**Metabolites detected in fermented cigar tobacco leaves (Nicotiana tabacum), negative-ion LC-MS**

Cigar tobacco leaves were fermented either without added microbes or after inoculation with Bacillus cereus C3X-5, a strain isolated from dried tangerine peel. The strain was studied as a possible bio-enhancer of fermentation. Leaf metabolites were extracted with cold methanol, acetonitrile and water and surveyed by untargeted reversed-phase LC-MS in negative-ion mode. The names cover all samples together, inoculated and uninoculated alike.

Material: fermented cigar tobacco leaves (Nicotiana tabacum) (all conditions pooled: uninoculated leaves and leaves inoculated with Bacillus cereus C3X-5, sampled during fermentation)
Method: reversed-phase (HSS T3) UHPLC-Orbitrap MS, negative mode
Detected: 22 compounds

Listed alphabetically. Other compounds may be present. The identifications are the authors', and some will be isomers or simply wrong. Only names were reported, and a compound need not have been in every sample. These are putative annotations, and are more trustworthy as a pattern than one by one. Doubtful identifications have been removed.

12-Hydroxyjasmonic acid
13-HOTrE
2-Hydroxy-3-methylbutyric acid
3-Methyl-2-oxobutanoic acid
9,10-DiHOME
Abscisic acid
Ala-Ile
Allantoin
Citramalic acid
FA 18:1;O
Glu-Leu
Gluconic acid
Gly-Leu
Malic acid
Pyruvic acid
Quercetin
Quinic acid
Succinic acid
Threonic acid
Threonine
Tryptophan
Xanthine

Negative mode favours acidic compounds, and the names include central organic acids such as malic, succinic and pyruvic acid alongside plant hormones (abscisic acid, 12-hydroxyjasmonic acid). Oxidized fatty acids such as 13-HOTrE and 9,10-DiHOME appear too. Several short dipeptides are also listed, which fits protein breakdown during fermentation.